## Effect of IFN-γ priming on the metabolome of LPS-stimulated mouse bone marrow-derived macrophages

Mouse bone marrow-derived macrophages were stimulated with bacterial lipopolysaccharide (LPS) for 6 hours, either alone or after an overnight exposure to interferon-γ. Interferon-γ priming amplifies TLR4-driven inflammatory programs, including induction of inducible nitric oxide synthase, which converts arginine to nitric oxide and citrulline. Polar metabolites were profiled by HILIC LC-MS in positive ion mode.

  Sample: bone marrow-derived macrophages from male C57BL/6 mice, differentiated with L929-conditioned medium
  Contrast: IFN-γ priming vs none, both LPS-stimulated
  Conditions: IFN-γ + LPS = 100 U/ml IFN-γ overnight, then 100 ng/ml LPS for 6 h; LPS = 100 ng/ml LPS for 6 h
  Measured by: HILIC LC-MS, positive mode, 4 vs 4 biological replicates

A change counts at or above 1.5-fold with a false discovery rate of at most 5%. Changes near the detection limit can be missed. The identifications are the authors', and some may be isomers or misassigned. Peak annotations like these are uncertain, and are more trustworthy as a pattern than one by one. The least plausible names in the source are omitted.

Of 66 compounds tested, 7 were higher and 8 lower in “IFN-γ + LPS” than in “LPS”.

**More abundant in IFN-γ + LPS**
Citrulline: 4.1×, 4/4 agree; Guanidoacetic acid: 3.4×, 4/4 agree; S-Adenosylmethionine: 1.8×, 4/4 agree; Carnitine: 1.8×, 4/4 agree; NAD+: 1.7×, 4/4 agree; CAR 4:0: 1.6×, 4/4 agree; Argininosuccinic acid: 1.6×, 4/4 agree.

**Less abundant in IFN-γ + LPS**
Deoxyadenosine: 3×, 4/4 agree; Hypoxanthine: 3×, 4/4 agree; CAR 16:0: 2.3×, 4/4 agree; Deoxycytidine: 2.2×, 4/4 agree; CAR 18:2: 2×, 4/4 agree; CAR 18:1: 1.9×, 4/4 agree; CAR 16:1: 1.9×, 4/4 agree; CAR 18:0: 1.8×, 4/4 agree.

Citrulline is the largest increase, and argininosuccinate, which recycles citrulline back to arginine, also rises. This fits the stronger nitric oxide synthase activity expected in primed cells. Long-chain acylcarnitines (C16 and C18 species) are consistently lower, while carnitine and butyrylcarnitine are higher.